## Phloem metabolite changes in Populus deltoides 'Shalinyang' poplar fed on by Asian longhorned beetle adults

Pairs of adult Asian longhorned beetles (Anoplophora glabripennis) fed for 48 hours on trees of 'Shalinyang', a Populus deltoides cultivar known to resist this wood-boring pest. Stem phloem at the border of the feeding damage was compared with phloem from the same position on trees without beetles. Metabolites were measured by untargeted negative-mode LC-MS/MS.

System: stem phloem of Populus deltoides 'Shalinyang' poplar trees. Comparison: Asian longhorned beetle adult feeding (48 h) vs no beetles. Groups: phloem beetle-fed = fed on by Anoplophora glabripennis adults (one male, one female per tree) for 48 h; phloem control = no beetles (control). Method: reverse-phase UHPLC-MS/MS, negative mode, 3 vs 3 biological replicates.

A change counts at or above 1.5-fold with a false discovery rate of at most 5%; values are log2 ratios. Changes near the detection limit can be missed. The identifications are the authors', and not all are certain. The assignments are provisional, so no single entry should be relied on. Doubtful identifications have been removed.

Of 48 compounds tested, 3 were higher and none lower in “phloem beetle-fed” than in “phloem control”.

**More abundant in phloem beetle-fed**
* Cryptochlorogenic acid	+3.9, 3/3 agree
* 12-OPDA	+3.8, 3/3 agree
* Traumatic acid	+2.2, 3/3 agree

Two of the increases are oxylipins made from linolenic acid. 12-OPDA is the precursor of jasmonic acid, and traumatic acid is a wound signal from the hydroperoxide lyase branch. Cryptochlorogenic acid, a caffeoylquinic acid, also rises, and because no mechanical-wounding control was included these changes may reflect wounding in general.